# Small molecules and lipids in human A549 lung cells infected with influenza A virus H1N1 (WSN), positive-ion LC-MS

A549 human lung adenocarcinoma cells were infected with the laboratory influenza A H1N1 strain WSN. Untargeted reverse-phase LC-MS in positive ion mode was used, which favours choline-containing lipids, acylcarnitines and basic metabolites. Influenza virus assembles and buds at the host plasma membrane, which is rich in sphingolipids and cholesterol.

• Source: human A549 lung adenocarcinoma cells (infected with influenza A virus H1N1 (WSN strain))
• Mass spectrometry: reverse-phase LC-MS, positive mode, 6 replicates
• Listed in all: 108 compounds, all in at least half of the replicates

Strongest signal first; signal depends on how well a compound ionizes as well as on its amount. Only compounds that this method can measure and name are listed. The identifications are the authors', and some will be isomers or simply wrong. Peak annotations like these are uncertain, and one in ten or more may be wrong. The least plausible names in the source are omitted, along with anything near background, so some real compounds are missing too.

• SM 34:1;O2
• PC 14:0_18:1
• PC 18:1_18:1
• PC 16:0_18:2
• Nicotinamide
• Arginine
• PC O-16:0/18:1
• PC 14:0_16:0
• 5'-Methylthioadenosine
• PC 16:1_16:1
• LPC 16:0
• Histidine
• SM 18:1;O2/24:1
• CAR 4:0
• LPC 18:1
• PC P-18:0/18:1
• 1-Methylnicotinamide
• S-Adenosylmethionine
• Cer 18:1;O2/16:0
• Phenylalanine
• MG 16:1
• Glutamic acid
• CAR 5:0
• CAR 2:0
• CAR 3:0
• SM 18:1;O2/24:0
• Pyridoxine
• Betaine
• SM 18:1;O2/18:0
• MG 18:2
• PC 16:0_22:6
• SM 18:1;O2/18:1
• Proline
• LPC O-16:0
• PS 16:0_18:1
• Sphingosine
• PS 18:0_18:1
• Valine
• CAR 16:0
• PC P-18:0/22:6
• LPC P-16:0
• CAR 18:1
• Cholesterol
• CAR 14:0
• Choline
• MG 16:0
• LPC 18:2
• MG 14:0
• NAD+
• PS 16:0_20:4
• LPC O-18:0
• LPE 18:1
• LPC P-18:0
• Cer 18:1;O2/14:0
• LPC 14:0
• 3-Hydroxyisovalerylcarnitine
• Pro-Leu
• DG 18:0_20:4
• Tyrosine
• Cys-Gly
• Phosphocreatine
• ADP
• CAR 6:0
• ADMA
• Adenosine
• Glucose 6-phosphate
• CAR 12:0
• LPE 16:0
• Glu-Ala
• Arg-Glu
• CAR 18:2
• Arg-Ala
• Pro-Glu
• CAR 8:0
• Pro-Hyp
• DG 16:0_16:0
• CAR 10:0
• Val-Arg
• Phe-Tyr
• CTP
• Arg-Asp
• 3-Hydroxybutyrylcarnitine
• Asp-Arg
• Arg-His
• Ala-Val
• Ala-Lys
• Pro-Arg
• Phe-Thr
• GDP
• Thr-Arg
• Aspartic acid
• Phe-Gly
• Pro-Pro
• Val-Val
• Acetyl-CoA
• Tyr-Ile
• Phe-Phe
• Val-Met
• Glucose 1-phosphate
• Phe-Ala
• Pro-Val
• Asn-Lys
• Val-Tyr
• Oleoyl-CoA
• Pro-Ala
• Val-His
• Tyr-Trp
• Malonyl-CoA

Sphingomyelin SM 34:1 and phosphatidylcholines dominate, with nicotinamide, arginine and 5'-methylthioadenosine next. Lysophosphatidylcholines rank lower than their phosphatidylcholine counterparts.